## Fecal metabolome of mice 2 days after pseudorabies virus infection versus uninfected mice (positive ion mode)

Mice were infected with pseudorabies virus, a swine alphaherpesvirus that in mice spreads to the nervous system and is usually fatal, and their feces at 2 days after infection were compared with those of uninfected mice. Neither group received antibiotics.

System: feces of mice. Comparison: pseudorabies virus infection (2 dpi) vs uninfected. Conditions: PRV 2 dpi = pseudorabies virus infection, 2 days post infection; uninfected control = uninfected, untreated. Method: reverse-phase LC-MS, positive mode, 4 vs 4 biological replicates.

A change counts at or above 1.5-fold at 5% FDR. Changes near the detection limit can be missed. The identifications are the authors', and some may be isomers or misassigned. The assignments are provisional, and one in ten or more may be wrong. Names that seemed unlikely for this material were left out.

Of 88 compounds compared, 5 were higher and 9 lower in “PRV 2 dpi” than in “uninfected control”.

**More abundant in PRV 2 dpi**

| Name | Fold | Replicates agreeing | q |
| --- | --- | --- | --- |
| CAR 5:0 | 9-fold | 4/4 | 0.02 |
| LPC 22:6 | 4.3-fold | 4/4 | 0.03 |
| Glycerophosphocholine | 4.2-fold | 4/4 | 0.03 |
| N-Acetylgalactosamine | 3.8-fold | 4/4 | 0.01 |
| MG 16:0 | 2.1-fold | 4/4 | 0.04 |

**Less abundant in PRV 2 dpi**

| Name | Fold | Replicates agreeing | q |
| --- | --- | --- | --- |
| Deoxyadenosine | 24-fold | 4/4 | 0.0005 |
| Cytidine | 19-fold | 4/4 | 0.0005 |
| Urobilin | 7.7-fold | 4/4 | 0.04 |
| Guanine | 5-fold | 4/4 | 0.04 |
| Histamine | 3.9-fold | 4/4 | 0.004 |
| 5-Hydroxyindoleacetic acid | 3.3-fold | 4/4 | 0.03 |
| Indole-3-carboxaldehyde | 2.8-fold | 4/4 | 0.01 |
| Cytosine | 2.6-fold | 4/4 | 0.04 |
| Cholic acid | 2.4-fold | 4/4 | 0.03 |

Nucleosides and nucleobases, including deoxyadenosine, cytidine, guanine and cytosine, are lower in feces of infected mice, as are urobilin, histamine and two indoles (5-hydroxyindoleacetic acid and indole-3-carboxaldehyde). The short acylcarnitine CAR 5:0 and LPC 22:6 are higher. Infected and uninfected animals are separate groups, so cage effects cannot be excluded.